**N6,N6-Dimethyladenosine**

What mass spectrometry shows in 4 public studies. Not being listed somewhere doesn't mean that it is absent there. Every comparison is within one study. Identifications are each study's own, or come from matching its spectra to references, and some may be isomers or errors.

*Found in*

  PC-3M cells (Homo sapiens)  1 study
  ISE6 cells (Ixodes scapularis)  1 study
  ISE6 cells (Ixodes scapularis with Anaplasma phagocytophilum)  1 study
  ISE6 cells (Ixodes scapularis with Borrelia burgdorferi)  1 study
  ISE6 cells (Ixodes scapularis with Rickettsia buchneri)  1 study
  cecal contents (Mus musculus)  1 study
  colonic contents (Ovis aries)  1 study

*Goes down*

  KMT9α siRNA knockdown vs control siRNA (72 h), in human PC-3M prostate cancer cells: 2x (n=6)